beta-Muricholic acid

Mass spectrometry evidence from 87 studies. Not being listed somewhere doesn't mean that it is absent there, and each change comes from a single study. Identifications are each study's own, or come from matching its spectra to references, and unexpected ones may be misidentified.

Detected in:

- blood serum (Mus musculus)  21 studies
- feces (Mus musculus)  19 studies
- liver (Mus musculus)  15 studies
- feces (Homo sapiens)  6 studies
- cecal contents (Mus musculus)  6 studies
- colon contents (Mus musculus)  4 studies
- blood serum (Rattus norvegicus)  4 studies
- liver (Rattus norvegicus)  3 studies
- blood serum (Homo sapiens)  2 studies
- hepatocellular carcinoma (Mus musculus)  2 studies
- intestinal contents (Mus musculus)  2 studies
- blood plasma (Mus musculus)  2 studies
- blood plasma (Rattus norvegicus)  2 studies
- cecal content (Rattus norvegicus)  2 studies
- meconium (Homo sapiens)  1 study
- patient-derived xenograft tumor (Homo sapiens with Mus musculus)  1 study
- duodenal contents (Mus musculus)  1 study
- jejunal contents (Mus musculus)  1 study
- ileal contents (Mus musculus)  1 study
- feces (Mus musculus with Rhizopus microsporus)  1 study
- bile (Mus musculus)  1 study
- colon (Mus musculus)  1 study
- heart (Mus musculus)  1 study
- feces (Mus musculus with Saccharomyces boulardii)  1 study
- gastrocnemius muscle (Mus musculus)  1 study
- intestine (Mus musculus)  1 study
- lung (Mus musculus)  1 study
- stomach (Mus musculus)  1 study
- quadriceps muscle (Mus musculus)  1 study
- feces (Rattus norvegicus)  1 study
- ileal contents (Rattus norvegicus)  1 study
- jejunal contents (Sus scrofa)  1 study
- jejunal contents (Sus scrofa with Limosilactobacillus reuteri)  1 study

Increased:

- calorie restriction (fasted overnight) vs ad libitum feeding (not fasted) — blood serum of 87-week-old female C57BL/6J mice — 3.4x (n=8)
- calorie restriction in two meals (fasted overnight) vs ad libitum feeding (not fasted) — blood serum of 87-week-old female C57BL/6J mice — 2.8x (n=8)
- high-fat diet vs normal diet, 3 days — caecal content of male C57BL/6J mice — 3.3x (n=4)
- high-fat diet vs normal diet, 56 days — caecal content of male C57BL/6J mice — 1.7x (n=7)
- metronidazole vs none, both with DHA — colonic contents of mice — 3.5x (n=6)
- vancomycin vs none, both with DHA — colonic contents of mice — 4.2x (n=6)
- high-fat diet vs standard diet (18 weeks) — feces (colonic contents) of male Sprague-Dawley rats — 39x (n=5)
- NAFLD-inducing high-fat diet vs normal diet — feces of mice — 4.7x (n=6)
- Hypsizygus marmoreus vs none, both on a high-fat diet — feces of mice — 1.9x (n=5)
- paeonol 50 mg/kg vs vehicle, both with 3% DSS colitis — feces of male BALB/c mice — 2.6x (n=7)
- paeonol 100 mg/kg vs vehicle, both with 3% DSS colitis — feces of male BALB/c mice — 7.8x (n=8)
- sulfasalazine 500 mg/kg vs vehicle, both with 3% DSS colitis — feces of male BALB/c mice — 5.4x (n=8)

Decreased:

- prior calorie restriction vs prior chow diet, both followed by 4 weeks of high-fat diet — cecal contents of male C57BL/6J mice — 1.7x (n=8)
- DSS-induced colitis vs healthy control — colon tissue of male C57BL/6 mice — 8.8x (n=6)
- antibiotic cocktail vs none, both with DHA — colonic contents of mice — 25x (n=6)
- antibiotic cocktail vs none, both with EPA — colonic contents of mice — 11x (n=6)
- cholestatic jaundice vs healthy — feces of human infants — 150x (n=16)
- cholestatic jaundice vs impaired hepatic function — feces of human infants — 68x (n=25)
- antibiotic treatment vs untreated — feces of female C57BL/6J mice — 2200x (n=8)
- LPS-induced inflammation vs control — liver of male C57BL/6 mice — 2.9x (n=6)
- high-fat diet vs standard diet, NQO1 transgenic — liver of adult male C57BL/6J mice — 1.5x (n=5)
- high-fat high-sucrose diet vs low-fat low-sucrose diet — liver of C57BL/6 mice — 2.2x (n=8)